## Metabolites in rumen fluid of lactating Holstein cows in spring (LC-MS, negative mode)

Rumen fluid was drawn by oral stomach tube from lactating Holstein cows in their second lactation, about 41 months old, in April under low heat load. It was filtered through gauze, frozen and profiled by untargeted reverse-phase LC-MS in negative ion mode. Lactating cows usually eat a more energy-dense ration than growing heifers, which shapes rumen fermentation.

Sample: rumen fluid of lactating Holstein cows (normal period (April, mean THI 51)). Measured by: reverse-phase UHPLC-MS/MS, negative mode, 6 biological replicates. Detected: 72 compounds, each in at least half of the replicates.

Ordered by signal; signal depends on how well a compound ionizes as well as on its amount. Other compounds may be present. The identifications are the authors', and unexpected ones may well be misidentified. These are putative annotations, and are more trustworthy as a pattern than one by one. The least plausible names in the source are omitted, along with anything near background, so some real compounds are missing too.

Azelaic acid
3-Hydroxycinnamic acid
Xanthine
Arachidic acid
Palmitic acid
Phenyllactic acid
Hippuric acid
Glutamic acid
Pentadecanoic acid
Phenylalanine
2-Hydroxyglutaric acid
4-Hydroxyphenyllactic acid
FA 20:1
FA 17:1
Benzoic acid
LPA 16:0
Uracil
Thymidine
Glutaric acid
Fructose
LPA 18:0
Lauric acid
LPE 18:1
FA 20:2
4-Hydroxybenzaldehyde
FA 13:0
3-Hydroxybutyric acid
Chlorogenic acid
PE 18:1_18:2
4-Pyridoxic acid
4-Ethylphenol
Tyrosine
Aspartic acid
Ala-Leu
Heptanoic acid
LPC 16:0
Mannitol
N-Acetylglucosamine
Ornithine
Gluconic acid
Malic acid
Threonine
UMP
Citrulline
LPC 18:1
Glutamine
Phenylacetylglycine
LPE 18:2
Capric acid
3-Hydroxy-3-methylglutaric acid
Uridine
LPE 18:0
Pyridoxal
Equol
LPC 18:0
Histidine
GMP
1-Methylxanthine
LPC 18:2
2-Oxoadipic acid
Chenodeoxycholic acid
Xanthosine
Arginine
AMP
3-Aminoisobutyric acid
Allantoin
Quinic acid
Taurine
Guanosine
Caprylic acid
DGDG 18:1_18:3
Cholic acid

Azelaic acid heads the list, and xanthine, a purine breakdown product likely tied to microbial nucleic acid turnover, ranks third. Phenyllactic acid and 4-hydroxyphenyllactic acid, products of microbial metabolism of aromatic amino acids, rank fairly high. Short-chain volatile fatty acids do not appear, as this reverse-phase method captures them poorly.